Title: Small molecules in milk of Holstein dairy cows on a basal total mixed ration (HILIC LC-MS, negative mode)

Whole milk was collected from multiparous Holstein cows, averaging about 86 days in milk, that were fed a standard total mixed ration without any herbal supplement. These cows served as the control group in a feeding trial testing Perilla frutescens leaf. Polar metabolites were extracted with cold organic solvent and profiled by hydrophilic-interaction liquid chromatography and high-resolution mass spectrometry in negative ion mode.

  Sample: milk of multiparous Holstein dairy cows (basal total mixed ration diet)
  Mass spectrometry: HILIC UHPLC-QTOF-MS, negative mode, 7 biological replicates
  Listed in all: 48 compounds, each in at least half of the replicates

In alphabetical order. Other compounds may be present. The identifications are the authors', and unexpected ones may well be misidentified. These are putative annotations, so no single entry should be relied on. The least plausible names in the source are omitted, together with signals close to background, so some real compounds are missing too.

  2-Hydroxyglutaric acid
  2-Oxoglutaric acid
  3-Hydroxybutyric acid
  Alanine
  Allantoin
  Arachidonic acid
  Benzoic acid
  Capric acid
  Caprylic acid
  cis-Aconitic acid
  Citric acid
  CMP-N-acetylneuraminic acid
  Creatinine
  Cytidine
  Daidzein
  Dihomo-gamma-linolenic acid
  FA 20:1
  Glutamic acid
  Glutamine
  Glycerol 3-phosphate
  Glycerophosphoethanolamine
  Hippuric acid
  Lactic acid
  Lauric acid
  Linoleic acid
  LPC 18:0
  LPE 16:0
  Malic acid
  Malonic acid
  Myristoleic acid
  N-Acetylglucosamine
  N-Acetyllactosamine
  N-Acetylneuraminic acid
  Palmitoleic acid
  Pantothenic acid
  Phenylacetylglycine
  Phenylalanine
  Phosphocholine
  PS 18:0_18:1
  Pseudouridine
  Pyroglutamic acid
  Riboflavin
  Succinic acid
  Taurine
  Thymidine
  Tryptophan
  Uracil
  Uric acid

The detected compounds include building blocks of milk oligosaccharides and glycans, such as N-acetylneuraminic acid, CMP-N-acetylneuraminic acid and N-acetyllactosamine, alongside medium-chain fatty acids (caprylic, capric and lauric acid) that are typical products of mammary de novo fat synthesis. Diet-derived compounds also appear, including the soy isoflavone daidzein and hippuric acid and phenylacetylglycine, which are glycine conjugates of aromatic acids. Several citric acid cycle intermediates were also detected.